## Small metabolites of Kalanchoe fedtschenkoi stems by GC-MS

Stem tissue of the succulent Kalanchoe fedtschenkoi, a plant that performs crassulacean acid metabolism, was profiled by gas chromatography-mass spectrometry after trimethylsilyl derivatization. Stems of this species are green and carry water-storing tissue as well as the vascular tissue that connects leaves and roots.

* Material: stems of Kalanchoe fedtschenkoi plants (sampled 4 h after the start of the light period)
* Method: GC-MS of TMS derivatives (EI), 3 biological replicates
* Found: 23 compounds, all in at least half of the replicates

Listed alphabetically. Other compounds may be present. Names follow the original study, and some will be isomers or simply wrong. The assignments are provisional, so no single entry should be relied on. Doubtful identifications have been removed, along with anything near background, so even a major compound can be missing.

* alpha-Linolenic acid
* alpha-Tocopherol
* Arabitol
* beta-Sitosterol
* Citric acid
* Fumaric acid
* GABA
* Galactose
* Gallic acid
* Glucose 1-phosphate
* Glycerol 3-phosphate
* Linoleic acid
* myo-Inositol
* Myo-inositol phosphate
* Palmitic acid
* Phosphate
* Phytol
* Pyroglutamic acid
* Ribitol
* Stearic acid
* Stigmasterol
* Succinic acid
* Xylitol

Phytol was detected, consistent with green stem tissue. Fatty acids, sterols, tocopherol, sugar alcohols and gallic acid make up much of the list.